Title: Metabolites in late-maturity seeds of soybean cultivar Suinong14

Seeds of the soybean cultivar Suinong14 were sampled at late maturity, 100 days after planting, and profiled by untargeted reverse-phase LC-MS in positive mode. Suinong14 serves as the recurrent parent of a wild-soybean chromosome segment substitution population used to dissect seed protein and oil traits.

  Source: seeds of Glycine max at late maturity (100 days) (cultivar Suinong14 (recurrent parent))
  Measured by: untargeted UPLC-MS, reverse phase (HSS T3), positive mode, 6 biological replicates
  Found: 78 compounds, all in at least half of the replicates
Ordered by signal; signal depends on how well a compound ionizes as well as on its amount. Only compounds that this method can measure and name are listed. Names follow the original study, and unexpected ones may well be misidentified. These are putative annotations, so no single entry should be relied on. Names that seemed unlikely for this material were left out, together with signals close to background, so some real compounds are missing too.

  Soyasaponin I
  6''-O-Malonylglycitin
  Soyasaponin III
  LPC 18:2
  LPE 16:0
  Glycitin
  Proline
  Valine
  Pantothenic acid
  LPC 18:1
  Jasmonic acid
  Abscisic acid
  9-HODE
  Soyasaponin Bg
  LPC 18:3
  Dehydrosoyasaponin I
  Guanine
  LPE 18:2
  Alanine
  Lysine
  Lys-Leu
  1-(Malonylamino)cyclopropanecarboxylic acid
  His-Leu
  N2-Acetylornithine
  Gln-Ile
  Asparagine
  Spermidine
  Glu-Met
  Threonine
  Ser-Leu
  Astragalin
  Thr-Leu
  Ile-Gln
  Glutamic acid
  Leu-Pro
  7-Methylguanine
  Daidzein
  Pro-Ile
  2-Aminoadipic acid
  N-Acetylglutamic acid
  Leu-Ser
  Pyridoxal
  Naringenin
  S-Adenosylhomocysteine
  Gly-Leu
  Ile-Thr
  1-Methyladenosine
  Aspartic acid
  Glu-Leu
  His-Val
  LPE 18:3
  Aconitic acid
  Gln-Leu
  Ile-Val
  Ala-Val
  Lys-Phe
  Thr-Phe
  Ile-Ile
  Leu-Lys
  5'-Methylthioadenosine
  Ile-Arg
  Ser-Lys
  Ala-Ala
  Vanillic acid
  Ala-Leu
  Lys-Glu
  Phosphate
  Gly-Thr
  Nicotinamide
  Thymidine
  Gln-Tyr
  GMP
  CMP
  Ala-Tyr
  Cadaverine
  Lys-Asp
  Arg-Ser
  Gln-Lys

Besides soyasaponins, isoflavone glucosides such as 6''-O-malonylglycitin and glycitin rank highly, consistent with their accumulation as soybean seeds mature. Lysophospholipids (LPC 18:2, LPC 18:1, LPE 16:0) are also prominent. Abscisic acid is present but ranks lower than at earlier seed stages.